Title: Metabolites identified by GC-MS in human serum from women with breast lesions and healthy women

Fasting serum was collected from women with invasive ductal carcinoma, women with benign breast lesions such as fibroadenoma, and healthy women attending a breast check-up. Polar metabolites were extracted with cold methanol, chemically derivatized and identified by gas chromatography–mass spectrometry with electron ionization, using spectral library matching. The list covers names reported across all three groups together, so it describes serum in general rather than any one condition.

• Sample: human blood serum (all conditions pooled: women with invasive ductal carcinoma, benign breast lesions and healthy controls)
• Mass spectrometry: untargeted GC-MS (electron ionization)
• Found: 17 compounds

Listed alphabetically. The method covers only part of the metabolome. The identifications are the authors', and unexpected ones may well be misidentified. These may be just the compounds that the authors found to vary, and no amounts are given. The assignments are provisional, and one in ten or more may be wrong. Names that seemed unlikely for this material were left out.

• 2-Oxoglutaric acid
• Acetylglycine
• Arabinose
• Creatine
• Ethylmalonic acid
• Glutamine
• Hippuric acid
• Histidine
• Lactic acid
• Leucine
• Methionine
• Methylmalonic acid
• Phenylalanine
• Succinic acid
• Tyrosine
• Uric acid
• Xylitol

The names are mostly amino acids, organic acids from the tricarboxylic acid cycle and related catabolism (2-oxoglutaric, succinic, methylmalonic and ethylmalonic acids), lactic acid and uric acid. Hippuric acid and acetylglycine are glycine conjugates, and hippuric acid largely reflects gut-microbial and dietary benzoate metabolism. Arabinose and xylitol are pentose-related compounds that can come from the diet.